**Negative-ion LC-MS lipid profile of blue mussel (Mytilus edulis complex) ovary [1-149 of 298]**

Ovaries of adult blue mussels from a Scottish farmed population, mainly M. edulis and M. edulis × M. galloprovincialis hybrids, were sampled from wild animals and from animals conditioned indoors at constant 8 °C or on a temperature ramp to 16 °C. In mussels the gonad develops within the mantle, so a mantle lobe was taken and sex was assigned by histology. Total lipid was extracted with chloroform–methanol and analysed by reversed-phase LC-MS in negative-ion mode. Lipids are named by class and total carbons and double bonds, and ether (O-) and vinyl-ether plasmalogen (P-) forms of the same mass are not distinguished.

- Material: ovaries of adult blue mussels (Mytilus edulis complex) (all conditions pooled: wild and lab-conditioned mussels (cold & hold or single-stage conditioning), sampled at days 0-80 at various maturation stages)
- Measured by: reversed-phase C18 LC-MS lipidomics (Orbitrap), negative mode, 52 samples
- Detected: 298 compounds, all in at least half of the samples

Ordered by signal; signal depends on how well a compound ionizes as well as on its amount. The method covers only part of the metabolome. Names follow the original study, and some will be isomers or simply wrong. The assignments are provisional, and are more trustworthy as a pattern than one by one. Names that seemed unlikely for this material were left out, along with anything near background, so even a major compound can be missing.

Rank	Metabolite	Seen in
1	PE O-38:6 or PE P-38:5	52/52
2	PC 36:5	52/52
3	PC 38:6	52/52
4	PI 40:6	52/52
5	Cer 36:3;O3	52/52
6	PE O-40:7 or PE P-40:6	52/52
7	CL 88:24	52/52
8	PI 40:5	52/52
9	PE O-38:3 or PE P-38:2	52/52
10	Cer 34:2	52/52
11	PC O-38:6 or PC P-38:5	52/52
12	PE O-40:3 or PE P-40:2	52/52
13	PS O-40:3 or PS P-40:2	52/52
14	PC 38:5	52/52
15	PE O-40:6 or PE P-40:5	52/52
16	PE O-38:5 or PE P-38:4	52/52
17	PC 40:6	52/52
18	CerPE 36:3	52/52
19	PC 40:7	52/52
20	PE O-38:2 or PE P-38:1	52/52
21	PC 34:2	52/52
22	PC O-40:6 or PC P-40:5	52/52
23	PI 38:5	52/52
24	PC 34:1	52/52
25	PS 40:4	52/52
26	PC 36:6	52/52
27	PC 36:2	52/52
28	PE O-38:7 or PE P-38:6	52/52
29	PC 34:4	52/52
30	PI 42:7	52/52
31	PE 40:6	52/52
32	PI 38:4	52/52
33	PC O-36:6 or PC P-36:5	52/52
34	PE 38:5	52/52
35	PE O-38:4 or PE P-38:3	52/52
36	PE 40:3	52/52
37	PC 38:7	52/52
38	PS O-38:2 or PS P-38:1	52/52
39	PE 36:5	52/52
40	PS 42:5	52/52
41	PS O-40:6 or PS P-40:5	52/52
42	PI 40:7	52/52
43	PC 42:7	52/52
44	PC 36:3	52/52
45	PC 34:5	52/52
46	PC O-36:4 or PC P-36:3	52/52
47	PE O-36:6 or PE P-36:5	52/52
48	PE O-37:3 or PE P-37:2	52/52
49	PE O-40:5 or PE P-40:4	52/52
50	PS O-38:6 or PS P-38:5	52/52
51	CL 84:20	52/52
52	PE O-39:6 or PE P-39:5	52/52
53	PC 37:6	52/52
54	PC 32:2	52/52
55	PS 40:6	52/52
56	PI 40:4	52/52
57	PI 38:6	52/52
58	PC 38:3	52/52
59	PS O-42:5 or PS P-42:4	52/52
60	PE O-42:4 or PE P-42:3	52/52
61	PI 40:3	52/52
62	PC O-40:7 or PC P-40:6	52/52
63	PC O-38:7 or PC P-38:6	52/52
64	PE 40:7	52/52
65	PE 38:6	52/52
66	PE O-36:3 or PE P-36:2	52/52
67	PC O-38:2 or PC P-38:1	52/52
68	PE O-36:5 or PE P-36:4	52/52
69	PS O-38:3 or PS P-38:2	52/52
70	PC 42:11	52/52
71	PE O-36:2 or PE P-36:1	52/52
72	PC O-38:3 or PC P-38:2	52/52
73	PC 40:10	52/52
74	PE O-40:8 or PE P-40:7	52/52
75	PC 42:8	52/52
76	PC O-36:2 or PC P-36:1	52/52
77	PC O-42:7 or PC P-42:6	52/52
78	PC 32:0	52/52
79	PC 44:8	52/52
80	PI O-38:4 or PI P-38:3	52/52
81	PC O-32:1 or PC P-32:0	52/52
82	PE O-37:2 or PE P-37:1	52/52
83	PC O-34:4 or PC P-34:3	52/52
84	PC 30:0	52/52
85	Cer 35:2;O3	52/52
86	PC 38:4	52/52
87	PC O-34:2 or PC P-34:1	52/52
88	PS 38:5	52/52
89	PC O-40:5 or PC P-40:4	52/52
90	PE O-37:5 or PE P-37:4	52/52
91	PE O-42:7 or PE P-42:6	52/52
92	PC 40:5	52/52
93	PC O-34:3 or PC P-34:2	52/52
94	PI 39:5	52/52
95	PC 40:3	52/52
96	PI 36:5	52/52
97	Cer 34:3;O3	52/52
98	PI O-38:5 or PI P-38:4	52/52
99	PC O-36:1 or PC P-36:0	52/52
100	LPE O-18:1 or LPE P-18:0	52/52
101	PC 40:8	52/52
102	PC O-40:3 or PC P-40:2	52/52
103	PS 38:6	52/52
104	PS 42:6	52/52
105	PE 37:5	52/52
106	PC O-40:2 or PC P-40:1	52/52
107	PS O-42:4 or PS P-42:3	52/52
108	PC O-36:3 or PC P-36:2	52/52
109	PE 39:6	52/52
110	PC O-32:0	52/52
111	PE O-36:4 or PE P-36:3	52/52
112	PS 40:2	52/52
113	PC 44:12	51/52
114	PC 42:6	52/52
115	PE 42:3	52/52
116	PI 42:8	52/52
117	PC O-30:0	52/52
118	PC O-34:1 or PC P-34:0	52/52
119	PE 44:8	52/52
120	PS O-38:5 or PS P-38:4	52/52
121	CerPE 35:2	52/52
122	PI O-40:6 or PI P-40:5	52/52
123	PE O-34:2 or PE P-34:1	52/52
124	PI 36:4	52/52
125	PC 40:9	52/52
126	PC 40:4	52/52
127	PC 37:2	52/52
128	LPC 16:1	52/52
129	Cer 38:3;O3	52/52
130	CerPE 34:3	52/52
131	PC 40:2	52/52
132	CL 88:20	52/52
133	PE 38:3	52/52
134	PI 37:5	52/52
135	PI 40:8	52/52
136	PI 40:9	51/52
137	PE O-35:2 or PE P-35:1	52/52
138	LPC 22:6	52/52
139	PE 36:4	52/52
140	PC 31:0	52/52
141	PC O-40:4 or PC P-40:3	52/52
142	PE 39:3	52/52
143	PE 40:5	52/52
144	CerPE 34:2	52/52
145	PS O-42:7 or PS P-42:6	52/52
146	PE 38:4	52/52
147	PS 42:1	52/52
148	PC 42:10	52/52
149	PI 41:6	52/52

Ether-linked PE species, polyunsaturated PC (36:5, 38:6) and PI 40:6 carry much of the negative-ion signal. A cardiolipin with 88 carbons and 24 double bonds is also prominent, a composition that fits four docosahexaenoyl chains.